## Small molecules in Acidithiobacillus ferrooxidans BY-3 cells grown without arsenic (HILIC LC-MS, positive mode)

Acidithiobacillus ferrooxidans is an acidophilic bacterium that fixes carbon dioxide and oxidises ferrous iron and sulfur compounds for energy. Strain BY-3 was cultured in 9K medium at pH about 2 and harvested in logarithmic phase. Cells were washed to remove medium and jarosite, then extracted with cold methanol, acetonitrile and water. Extracts were analysed by hydrophilic interaction chromatography with positive-mode mass spectrometry.

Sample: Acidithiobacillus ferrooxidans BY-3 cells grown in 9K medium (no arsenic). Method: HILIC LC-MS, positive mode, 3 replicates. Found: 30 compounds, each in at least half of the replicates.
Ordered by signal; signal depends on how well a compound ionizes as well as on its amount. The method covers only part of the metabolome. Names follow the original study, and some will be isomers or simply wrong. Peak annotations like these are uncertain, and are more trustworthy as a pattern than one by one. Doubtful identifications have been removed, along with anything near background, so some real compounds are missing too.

Hypoxanthine; Adenosine; Thiamine; Guanine; Nicotinamide; AMP; Glutamic acid; Arginine; Uracil; Riboflavin; Nicotinic acid; Leucine; Pyroglutamic acid; Valine; Phenylalanine; Lysine; Deoxyadenosine; Tyrosine; N2-Acetylornithine; S-Adenosylmethionine; dAMP; Alanine; Asparagine; O-Succinylhomoserine; Threonine; NADH.
Aspartic acid; Histidine; ADP-ribose; GDP.

Purines head the list: hypoxanthine and adenosine, with guanine and AMP also high. Cofactor-related compounds are prominent too, including thiamine, nicotinamide, nicotinic acid and riboflavin. Thiamine is not an ingredient of 9K medium, so it presumably reflects the bacterium's own synthesis.